== Serum lipid-class metabolites in human sprinters after maximal cycling exercise versus at rest ==

Male sprinters from one training group gave venous serum after an overnight fast and five minutes after a ramped cycling test to exhaustion. The samples were analysed by untargeted LC-MS/MS in positive ion mode, using conditions that favour hydrophobic metabolites such as complex lipids, acylcarnitines and acylcholines.

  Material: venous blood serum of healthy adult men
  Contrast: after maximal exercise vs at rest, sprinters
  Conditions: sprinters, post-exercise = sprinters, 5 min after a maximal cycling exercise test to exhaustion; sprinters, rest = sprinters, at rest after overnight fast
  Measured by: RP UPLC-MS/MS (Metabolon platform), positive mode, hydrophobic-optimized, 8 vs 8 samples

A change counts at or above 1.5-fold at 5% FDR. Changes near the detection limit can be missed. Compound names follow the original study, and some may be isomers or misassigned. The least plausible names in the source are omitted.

Of 189 compounds compared, none was higher and 4 lower in “sprinters, post-exercise” than in “sprinters, rest”.

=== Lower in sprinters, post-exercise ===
metabolite	fold	consistent replicates
Linoleoylcholine (tentative)	21×	5/5
Arachidonoylcholine	20×	4/4
Palmitoylcholine	19×	6/6
Oleoylcholine	15×	3/3

The few changes are all long-chain acylcholines, and each falls steeply after the test. Untrained men and the other athlete groups show the same shift after exercise, so this is a general acute exercise response. Linoleoylcholine is tentatively identified.